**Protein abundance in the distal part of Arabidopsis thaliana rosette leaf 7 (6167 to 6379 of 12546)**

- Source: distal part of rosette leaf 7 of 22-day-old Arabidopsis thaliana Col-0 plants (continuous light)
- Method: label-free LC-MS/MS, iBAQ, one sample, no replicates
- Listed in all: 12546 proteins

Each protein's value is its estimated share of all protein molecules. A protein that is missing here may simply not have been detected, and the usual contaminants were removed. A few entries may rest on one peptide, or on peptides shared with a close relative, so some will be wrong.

| rank | gene | name | abundance (ppm) |
| --- | --- | --- | --- |
| 6167 | LAF3 | Protein LONG AFTER FAR-RED 3 | 5.1 |
| 6168 | At2g18910 | Hydroxyproline-rich glycoprotein family protein | 5.1 |
| 6169 | 4CL2 | 4-coumarate--CoA ligase 2 | 5.1 |
| 6170 | TMN10 | Transmembrane 9 superfamily member 10 | 5.1 |
| 6171 | At1g14910 | Putative clathrin assembly protein At1g14910 | 5.1 |
| 6172 | RPS16-2 | Small ribosomal subunit protein bS16m/bS16c | 5.1 |
| 6173 | SAC9 | Probable phosphoinositide phosphatase SAC9 | 5 |
| 6174 | SWI3C | SWI/SNF complex subunit SWI3C | 5 |
| 6175 | FDM1 | Factor of DNA methylation 1 | 5 |
| 6176 | At1g26740 | Large ribosomal subunit protein bL32m | 5 |
| 6177 | At4g17270 | Putative MO25-like protein At4g17270 | 5 |
| 6178 | BBR | E3 ubiquitin ligase BIG BROTHER-related | 5 |
| 6179 | PAO3 | Polyamine oxidase 3 | 5 |
| 6180 | At1g06200 | Peptidase S24/S26A/S26B/S26C family protein | 5 |
| 6181 | At3g09570 | Lung seven transmembrane receptor family protein | 5 |
| 6182 | At5g10710 | Uncharacterized protein AT5g10710 | 5 |
| 6183 | CPK12 | Calcium-dependent protein kinase 12 | 5 |
| 6184 | At1g10850 | Receptor-kinase isolog | 5 |
| 6185 | CYCL1-1 | Cyclin-L1-1 | 5 |
| 6186 | AT5G17900 |  | 5 |
| 6187 | At3g12370 | Large ribosomal subunit protein uL10c | 5 |
| 6188 | AT5G46870 |  | 5 |
| 6189 | LBD1 | LOB domain-containing protein 1 | 5 |
| 6190 | At3g10080 | Germin-like protein subfamily 3 member 2 | 5 |
| 6191 | RGLG1 | E3 ubiquitin-protein ligase RGLG1 | 5 |
| 6192 | At3g45620 | Transducin/WD40 repeat-like superfamily protein | 5 |
| 6193 | SMP2 | Pre-mRNA-splicing factor SLU7-B | 5 |
| 6194 | At2g21590 | Probable glucose-1-phosphate adenylyltransferase large subunit, chloroplastic | 5 |
| 6195 | AOX4 | Ubiquinol oxidase 4, chloroplastic/chromoplastic | 5 |
| 6196 | NAGS1 | Probable amino-acid acetyltransferase NAGS1, chloroplastic | 5 |
| 6197 | BAG1 | BAG family molecular chaperone regulator 8, chloroplastic | 5 |
| 6198 | RBP47C' | Polyadenylate-binding protein RBP47C' | 5 |
| 6199 | CYP21-3 | Peptidyl-prolyl cis-trans isomerase CYP21-3, mitochondrial | 5 |
| 6200 | At1g04990 | Zinc finger CCCH domain-containing protein 3 | 5 |
| 6201 | At5g52010 | C2H2-type domain-containing protein | 5 |
| 6202 | At3g19900 | AT3G19900 protein | 5 |
| 6203 | At3g04820 | Pseudouridine synthase family protein | 5 |
| 6204 | CKL12 | Casein kinase 1-like protein 12 | 5 |
| 6205 | At2g29370 | Tropinone reductase homolog At2g29370 | 5 |
| 6206 | At3g19870 | AP-5 complex subunit beta-like protein | 5 |
| 6207 | FKGP | Bifunctional fucokinase/GDP-fucose pyrophosphorylase | 5 |
| 6208 | At3g20240 | Probable mitochondrial adenine nucleotide transporter BTL1 | 5 |
| 6209 | AZG1 | Adenine/guanine permease AZG1 | 5 |
| 6210 | At1g54790 | GDSL esterase/lipase At1g54790 | 5 |
| 6211 | ARP9 | Actin-related protein 9 | 5 |
| 6212 | PPC6-1 | Probable protein phosphatase 2C 33 | 5 |
| 6213 | At2g30270 | Protein LURP-one-related 7 | 5 |
| 6214 | NUP50B | Nuclear pore complex protein NUP50B | 5 |
| 6215 | At1g09500 | AT1G09500 protein | 5 |
| 6216 | ARO4 |  | 4.9 |
| 6217 | UGT71D1 | UDP-glycosyltransferase 71D1 | 4.9 |
| 6218 | PHOX1 | Protein PHOX1 | 4.9 |
| 6219 | At2g30710 | Expressed protein | 4.9 |
| 6220 | At4g37020 | Uncharacterized protein | 4.9 |
| 6221 | PBL17 | Probable serine/threonine-protein kinase PBL17 | 4.9 |
| 6222 | At5g49900 | Non-lysosomal glucosylceramidase | 4.9 |
| 6223 | FBP1 | Folate-binding protein 1 | 4.9 |
| 6224 | PRDA1 | Protein PEP-RELATED DEVELOPMENT ARRESTED 1, chloroplastic | 4.9 |
| 6225 | AT1G33330 |  | 4.9 |
| 6226 | AT1G80620 |  | 4.9 |
| 6227 | BRIX1-2 | Ribosome biogenesis protein BRX1 homolog 2 | 4.9 |
| 6228 | PDCB2 | PLASMODESMATA CALLOSE-BINDING PROTEIN 2 | 4.9 |
| 6229 | At5g05350 | PLAC8 family protein | 4.9 |
| 6230 | AAA1 | Katanin p60 ATPase-containing subunit A1 | 4.9 |
| 6231 | At5g59140 | Elongin-C | 4.9 |
| 6232 | At2g41900 | Zinc finger CCCH domain-containing protein 30 | 4.9 |
| 6233 | At4g31560 | HCF153 | 4.9 |
| 6234 | AT4G02720 |  | 4.9 |
| 6235 | HPR3 | Glyoxylate/hydroxypyruvate reductase HPR3 | 4.9 |
| 6236 | PDLP7 | Plasmodesmata-located protein 7 | 4.9 |
| 6237 | At1g03440 | Leucine-rich repeat (LRR) family protein | 4.9 |
| 6238 | VPS35B | Vacuolar protein sorting-associated protein 35B | 4.9 |
| 6239 | DCAF1 | DDB1- and CUL4-associated factor homolog 1 | 4.9 |
| 6240 | At3g54130 | Ataxin-3 homolog | 4.9 |
| 6241 | CYP72A15 | Cytochrome P450 72A15 | 4.9 |
| 6242 | At1g27752 | Ubiquitin system component Cue protein | 4.9 |
| 6243 | ARL8C | ADP-ribosylation factor-like protein 8c | 4.9 |
| 6244 | At3g10250 | Histidine-tRNA ligase | 4.9 |
| 6245 | NADK3 | NADH kinase | 4.9 |
| 6246 | At4g17540 | Uncharacterized protein | 4.9 |
| 6247 | HNL | Alpha-hydroxynitrile lyase | 4.9 |
| 6248 | At1g51580 | (thale cress) hypothetical protein | 4.9 |
| 6249 | UGE2 | UDP-glucose 4-epimerase 2 | 4.9 |
| 6250 | At2g39270 | Probable adenylate kinase 6, chloroplastic | 4.9 |
| 6251 | GN | ARF guanine-nucleotide exchange factor GNOM | 4.9 |
| 6252 | At5g67220 | tRNA-dihydrouridine(16/17) synthase [NAD(P)(+)] | 4.9 |
| 6253 | FIP2 | FH protein interacting protein FIP2 | 4.9 |
| 6254 | DYW7 | Pentatricopeptide repeat-containing protein At1g19720 | 4.9 |
| 6255 | CYP57 | Peptidyl-prolyl cis-trans isomerase CYP57 | 4.9 |
| 6256 | At4g24290 | MACPF domain-containing protein At4g24290 | 4.9 |
| 6257 | At1g14820 | AT1G14820 protein | 4.9 |
| 6258 | AT5G17910 |  | 4.9 |
| 6259 | At3g20800 | Cell differentiation protein RCD1 homolog | 4.9 |
| 6260 | At4g08310 | AT4G08310 protein | 4.9 |
| 6261 | AT1G77420 |  | 4.9 |
| 6262 | At3g02060 | ATP-dependent DNA helicase At3g02060, chloroplastic | 4.9 |
| 6263 | At2g35920 | DExH-box ATP-dependent RNA helicase DExH1 | 4.8 |
| 6264 | At1g15810 | Small ribosomal subunit protein uS15c | 4.8 |
| 6265 | FH7 | Formin-like protein 7 | 4.8 |
| 6266 | EML1 | Protein EMSY-LIKE 1 | 4.8 |
| 6267 | MLO2 | MLO-like protein 2 | 4.8 |
| 6268 | At3g27390 | Uncharacterized membrane protein At3g27390 | 4.8 |
| 6269 | PPX1 | Serine/threonine-protein phosphatase PP-X isozyme 1 | 4.8 |
| 6270 | PNP2 | Polyribonucleotide nucleotidyltransferase 2, mitochondrial | 4.8 |
| 6271 | CPN60A2 | Chaperonin 60 subunit alpha 2, chloroplastic | 4.8 |
| 6272 | NUP107 | Nuclear pore complex protein NUP107 | 4.8 |
| 6273 | At5g54630 | At5g54630 | 4.8 |
| 6274 | At1g04780 | (thale cress) hypothetical protein | 4.8 |
| 6275 | RLP26 | Receptor like protein 26 | 4.8 |
| 6276 | TRZ4 | tRNAse Z TRZ4, mitochondrial | 4.8 |
| 6277 | MBF1A | Multiprotein-bridging factor 1a | 4.8 |
| 6278 | At3g04500 | (thale cress) hypothetical protein | 4.8 |
| 6279 | At2g24440 | (thale cress) hypothetical protein | 4.8 |
| 6280 | NAT12 | Nucleobase-ascorbate transporter 12 | 4.8 |
| 6281 | At3g09890 | (thale cress) hypothetical protein | 4.8 |
| 6282 | PLMT | Phosphatidyl-N-methylethanolamine N-methyltransferase | 4.8 |
| 6283 | PRA1F2 | PRA1 family protein F2 | 4.8 |
| 6284 | SMXL6 | Protein SMAX1-LIKE 6 | 4.8 |
| 6285 | At1g71780 | WD repeat protein | 4.8 |
| 6286 | LHT1 | Lysine histidine transporter 1 | 4.8 |
| 6287 | At3g45740 | Hydrolase family protein / HAD-superfamily protein | 4.8 |
| 6288 | CYP21-2 | Peptidyl-prolyl cis-trans isomerase CYP21-2 | 4.8 |
| 6289 | TBL24 | Protein trichome birefringence-like 24 | 4.8 |
| 6290 | ORRM1 | Organelle RRM domain-containing protein 1, chloroplastic | 4.8 |
| 6291 | At4g09760 | Probable choline kinase 3 | 4.8 |
| 6292 | ACR3 | ACT domain-containing protein ACR3 | 4.8 |
| 6293 | ARL2 | ADP-ribosylation factor-like protein 2 | 4.8 |
| 6294 | FY | Flowering time control protein FY | 4.8 |
| 6295 | At4g22290 | (thale cress) hypothetical protein | 4.8 |
| 6296 | At2g31725 | (thale cress) hypothetical protein | 4.8 |
| 6297 | At5g05360 | At5g05360 | 4.8 |
| 6298 | PURU2 | Formyltetrahydrofolate deformylase 2, mitochondrial | 4.8 |
| 6299 | GPAT9 | Glycerol-3-phosphate acyltransferase 9 | 4.8 |
| 6300 | RRP6L2 | Protein RRP6-like 2 | 4.8 |
| 6301 | At1g80160 | GLYI7 | 4.8 |
| 6302 | At3g13224 | Uncharacterized protein At3g13224 | 4.8 |
| 6303 | CDC48E | Cell division control protein 48 homolog E | 4.8 |
| 6304 | VP22-1 | Vacuolar protein sorting-associated protein 22 homolog 1 | 4.8 |
| 6305 | At5g02590 | Tetratricopeptide repeat (TPR)-like superfamily protein | 4.8 |
| 6306 | At3g15590 | Pentatricopeptide repeat-containing protein At3g15590, mitochondrial | 4.8 |
| 6307 | SWEETIE | Protein SWEETIE | 4.8 |
| 6308 | At5g26330 | At5g26330 | 4.8 |
| 6309 | MLO4 | MLO-like protein 4 | 4.8 |
| 6310 | APRF1 | Protein ANTHESIS POMOTING FACTOR 1 | 4.8 |
| 6311 | KIN14J | Kinesin-like protein KIN-14J | 4.8 |
| 6312 | ZOP1 | Zinc finger protein ZOP1 | 4.8 |
| 6313 | At3g02420 | AT3g02420/F16B3_5 | 4.8 |
| 6314 | GFAT1 | Glutamine--fructose-6-phosphate aminotransferase [isomerizing] 1 | 4.8 |
| 6315 | At3g62450 | (thale cress) hypothetical protein | 4.8 |
| 6316 | GTE4 | Transcription factor GTE4 | 4.8 |
| 6317 | B''ALPHA | Serine/threonine protein phosphatase 2A regulatory subunit B''alpha | 4.8 |
| 6318 | PCMP-E1 | Pentatricopeptide repeat-containing protein At5g59600 | 4.7 |
| 6319 | At5g46230 | Uncharacterized protein At5g46230 | 4.7 |
| 6320 | LIG1 | DNA ligase 1 | 4.7 |
| 6321 | ARP3 | Actin-related protein 3 | 4.7 |
| 6322 | SDH4 | Succinate dehydrogenase subunit 4, mitochondrial | 4.7 |
| 6323 | GH3.10 | Indole-3-acetic acid-amido synthetase GH3.10 | 4.7 |
| 6324 | CFM3B | CRM-domain containing factor CFM3B, chloroplastic | 4.7 |
| 6325 | THO2 | THO complex subunit 2 | 4.7 |
| 6326 | At1g01970 | Pentatricopeptide repeat-containing protein At1g01970 | 4.7 |
| 6327 | UBP10 | Ubiquitin carboxyl-terminal hydrolase 10 | 4.7 |
| 6328 | STP4 | Sugar transport protein 4 | 4.7 |
| 6329 | RP2 | Pyruvate, phosphate dikinase regulatory protein 2 | 4.7 |
| 6330 | PCMP-H28 | Pentatricopeptide repeat-containing protein At4g21065 | 4.7 |
| 6331 | At4g23500 | Pectin lyase-like superfamily protein | 4.7 |
| 6332 | At5g14210 | Protein kinase domain-containing protein | 4.7 |
| 6333 | RRC1 | Protein RRC1 | 4.7 |
| 6334 | At1g68070 | RING-type E3 ubiquitin transferase | 4.7 |
| 6335 | At1g27430 | GYF domain-containing protein | 4.7 |
| 6336 | IQM3 | IQ domain-containing protein IQM3 | 4.7 |
| 6337 | CID12 | Polyadenylate-binding protein-interacting protein 12 | 4.7 |
| 6338 | AT5G50340 |  | 4.7 |
| 6339 | GH3.15 | Indole-3-acetic acid-amido synthetase GH3.15 | 4.7 |
| 6340 | CBL10 | Calcineurin B-like protein 10 | 4.7 |
| 6341 | AHL21 | AT-hook motif nuclear-localized protein 21 | 4.7 |
| 6342 | At4g12310 | CYP706A5 | 4.7 |
| 6343 | At5g12240 | Uncharacterized protein | 4.7 |
| 6344 | At2g37460 | WAT1-related protein At2g37460 | 4.7 |
| 6345 | At3g26580 | (thale cress) hypothetical protein | 4.7 |
| 6346 | TIF4A-3 | Eukaryotic initiation factor 4A-3 | 4.7 |
| 6347 | At2g05250 | Uncharacterized protein At2g05250 | 4.7 |
| 6348 | AHL10 | AT-hook motif nuclear-localized protein 10 | 4.7 |
| 6349 | AVT6A | Amino acid transporter AVT6A | 4.7 |
| 6350 | At5g24760 | Alcohol dehydrogenase-like 6 | 4.7 |
| 6351 | ICR2 | Interactor of constitutive active ROPs 2, chloroplastic | 4.7 |
| 6352 | HMGB9 | High mobility group B protein 9 | 4.7 |
| 6353 | MEE14 | CCG-binding protein 1 | 4.7 |
| 6354 | At5g60590 | Threonylcarbamoyl-AMP synthase | 4.7 |
| 6355 | At2g04900 | Transmembrane protein 256 homolog | 4.7 |
| 6356 | TBL37 | Protein trichome birefringence-like 37 | 4.7 |
| 6357 | At3g51580 | (thale cress) hypothetical protein | 4.7 |
| 6358 | COX6B-3 | Cytochrome c oxidase subunit 6b-3 | 4.7 |
| 6359 | At3g17160 | At3g17160 | 4.7 |
| 6360 | At4g02405 | S-adenosyl-L-methionine-dependent methyltransferases superfamily protein | 4.7 |
| 6361 | At5g55670 | (thale cress) hypothetical protein | 4.6 |
| 6362 | At5g65960 | Uncharacterized protein | 4.6 |
| 6363 | At4g38020 | At4g38020 | 4.6 |
| 6364 | CKL5 | Casein kinase 1-like protein 5 | 4.6 |
| 6365 | CID3 | Polyadenylate-binding protein-interacting protein 3 | 4.6 |
| 6366 | SERK4 | Somatic embryogenesis receptor kinase 4 | 4.6 |
| 6367 | BRCC36A |  | 4.6 |
| 6368 | At3g20720 | Amino-terminal region of chorein | 4.6 |
| 6369 | RID2 | 18S rRNA (guanine-N(7))-methyltransferase RID2 | 4.6 |
| 6370 | At2g31740 | S-adenosyl-L-methionine-dependent methyltransferases superfamily protein | 4.6 |
| 6371 | At5g61260 | Calmodulin-binding domain-containing protein | 4.6 |
| 6372 | At5g27290 | Stress regulated protein | 4.6 |
| 6373 | EMB2750 | Pentatricopeptide repeat-containing protein At3g06430, chloroplastic | 4.6 |
| 6374 | SCI1 | Style cell-cycle inhibitor 1 | 4.6 |
| 6375 | ZHD1 | Zinc-finger homeodomain protein 1 | 4.6 |
| 6376 | At5g53540 | AAA+ ATPase domain-containing protein | 4.6 |
| 6377 | At2g41380 | (thale cress) hypothetical protein | 4.6 |
| 6378 | At5g42660 | TOD1/MUCI70 glycosyltransferase-like domain-containing protein | 4.6 |
| 6379 | At5g57000 | Uncharacterized protein At5g57000 | 4.6 |